# CAR 15:0

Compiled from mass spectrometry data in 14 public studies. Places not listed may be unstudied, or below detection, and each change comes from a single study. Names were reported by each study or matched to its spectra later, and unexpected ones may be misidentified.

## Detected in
• blood serum (Mus musculus) | 2 studies
• liver (Rattus norvegicus) | 2 studies
• feces (Bos taurus) | 1 study
• blood serum (Bos taurus) | 1 study
• colon (Homo sapiens) | 1 study
• esophageal squamous cell carcinoma cells (Homo sapiens) | 1 study
• stomach (Mus musculus) | 1 study
• epididymal white adipose tissue (Mus musculus) | 1 study
• skeletal muscle (Mus musculus) | 1 study
• visceral white adipose tissue (Mus musculus) | 1 study
• skin (Mus musculus) | 1 study
• heart left ventricle (Mus musculus) | 1 study
• blood serum (Ovis aries) | 1 study
• blood serum (Rattus norvegicus) | 1 study
• heart (Sus scrofa) | 1 study

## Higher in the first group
• high-fat high-sucrose diet vs chow, both with NaCl water, 12 months old, in liver left lateral lobe of male C57BL/6J mice: 5.1-fold (n=8)